== TG 52:1 ==

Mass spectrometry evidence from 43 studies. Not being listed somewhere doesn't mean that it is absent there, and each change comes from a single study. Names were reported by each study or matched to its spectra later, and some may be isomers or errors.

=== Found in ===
- blood plasma (Homo sapiens) | 7 studies
- blood serum (Homo sapiens) | 2 studies
- liver (Mus musculus) | 2 studies
- whole body (Anopheles coluzzii with Plasmodium falciparum) | 1 study
- young adult (Caenorhabditis elegans) | 1 study
- cultured cells (Chaetoceros tenuissimus) | 1 study
- seed (Chenopodium album) | 1 study
- seed (Chenopodium formosanum) | 1 study
- seed (Chenopodium quinoa) | 1 study
- blood plasma (Gadus morhua) | 1 study
- blood (Homo sapiens) | 1 study
- Huh7 cells (Homo sapiens) | 1 study
- skeletal muscle (Homo sapiens) | 1 study
- heart left ventricle (Homo sapiens) | 1 study
- breast cancer cell lines (Homo sapiens) | 1 study
- neuroblastoma PDX-derived organoid cells (Homo sapiens) | 1 study
- urine (Homo sapiens) | 1 study
- breast milk (Homo sapiens) | 1 study
- SH-SY5Y cells (Homo sapiens) | 1 study
- THP-1 macrophages (Homo sapiens) | 1 study
- esophageal squamous cell carcinoma cells (Homo sapiens) | 1 study
- OVCAR-8 cells (Homo sapiens) | 1 study
- monocyte-derived macrophages (Homo sapiens with Mycobacterium tuberculosis) | 1 study
- embryonic fibroblasts (Mus musculus) | 1 study
- gastrocnemius muscle (Mus musculus) | 1 study
- C2C12 cells (Mus musculus) | 1 study
- heart (Mus musculus) | 1 study
- inner ear (Mus musculus) | 1 study
- brown adipose tissue (Mus musculus) | 1 study
- alveolar macrophages (Mus musculus) | 1 study
- cultured cells (Mycolicibacterium smegmatis) | 1 study
- ovary (Mytilus edulis) | 1 study
- testis (Mytilus edulis) | 1 study
- cultured cells (Saccharomyces cerevisiae) | 1 study
- cultured cells (Schizosaccharomyces pombe) | 1 study
- leaf (Solanum lycopersicum) | 1 study
- fruit pericarp (Solanum lycopersicum) | 1 study
- ocean water column (microbial community) | 1 study

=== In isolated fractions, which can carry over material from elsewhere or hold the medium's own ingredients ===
- liver, microsomes (Gadus morhua) | 1 study
- blood plasma, very-low-density lipoproteins (Homo sapiens) | 1 study
- brain, synaptic junctions (Mus musculus) | 1 study
- brain, crude synaptosomal fraction (Rattus norvegicus) | 1 study
- brain, synaptosomes (Rattus norvegicus) | 1 study
- brain, synaptic junctions (Rattus norvegicus) | 1 study

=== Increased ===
- Mycolicibacterium smegmatis mc2 155 cells grown to mid-log phase in 7H9 medium; patA deletion vs wild type: 2.3x (n=6)
- megakaryocytes from bone marrow of C57BL/6J mice; day 7 thrombopoietin culture vs freshly isolated day 0: 8.8x (n=3)

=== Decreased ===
- liver of male mice fed a high-fat, high-fructose, cholesterol-rich diet; hepatocyte PGC-1α4 overexpression vs Alb-Cre control, males on MASLD diet: 1.9x (n=11)

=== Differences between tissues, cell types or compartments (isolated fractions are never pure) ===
- Mytilus edulis; ovary vs testis: 8.3x higher (n=43)